== Negative-mode metabolites in Proteus mirabilis cell pellets from tryptic soy broth cultures ==

Proteus mirabilis is a Gram-negative, urease-producing bacterium and a common cause of catheter-associated urinary tract infections, where it forms crystalline biofilms. Cells of the reference strain ATCC 29906 were grown statically for 24 hours in tryptic soy broth, either untreated or with 15 mM succinic acid, a concentration that inhibits growth and biofilm formation. The washed cell pellets were extracted with methanol–water and analysed by reverse-phase liquid chromatography–mass spectrometry in negative ion mode, with treated and untreated cultures considered together.

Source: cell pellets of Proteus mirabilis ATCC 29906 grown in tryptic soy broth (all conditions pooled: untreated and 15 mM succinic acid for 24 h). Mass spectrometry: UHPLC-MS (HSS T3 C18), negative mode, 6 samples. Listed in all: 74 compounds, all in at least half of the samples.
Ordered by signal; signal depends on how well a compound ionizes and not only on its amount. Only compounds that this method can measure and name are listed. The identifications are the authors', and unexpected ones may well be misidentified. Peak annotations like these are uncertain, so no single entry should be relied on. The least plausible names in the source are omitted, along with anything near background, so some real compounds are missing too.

LPE 17:1; LPE 16:0; LPE 18:1; Guanosine; PE 16:0_17:1; Phosphate; Citric acid; LPE 16:1; 4-Hydroxyphenyllactic acid; Glucose; 3-Methyl-2-oxovaleric acid; UDP-N-acetylmuramic acid; Phenylpyruvic acid; PE 16:0_16:1; 8-Amino-7-oxononanoic acid; UMP; N-Acetylornithine; Guanine; FAD; Glutamic acid; Malic acid; AMP; Deoxyguanosine; Aspartic acid.
PE 14:0_17:1; 2-Phosphoglyceric acid; Uridine; Pyrophosphate; Asp-Met; 2-Oxo-4-methylthiobutanoic acid; PE 16:1_18:1; PE 14:0_16:0; PE 17:1_18:1; Ribose 1-phosphate; PE 34:1; PG 16:0_17:1; Ala-Ala; UDP-galactose; PE 14:0_16:1; Thymidine; ADP; Glycerol 3-phosphate; Xanthosine; NAD+; 6-Phosphogluconic acid; Pseudouridine; GMP; PE 16:1_17:1.
NADP+; Glyceric acid; Pro-Asn; Ile-Asp; Ala-Glu; Sedoheptulose 7-phosphate; Thr-Ala; Gly-Glu; Gly-Thr; FMN; Glu-Val; Xanthosine 5'-monophosphate; Pro-Leu; Leu-Ser; LPE 15:0; Asp-Phe; Threonine; Thr-Leu; Gly-Leu; Asn-Ala; Asn-Val; Ile-Val; Val-Met; Ala-Ile.
Ser-Phe; Phe-Gln.

Lysophosphatidylethanolamines and phosphatidylethanolamines lead the list, as expected for a Gram-negative envelope in which PE is the main phospholipid; the frequent 17:1 chains have the same mass as the cyclopropane C17 fatty acids that enteric bacteria make. Nucleosides, nucleotides, TCA-cycle acids and cell-wall precursors such as UDP-N-acetylmuramic acid make up much of the rest. The many short peptides may partly come from the peptone-rich growth medium.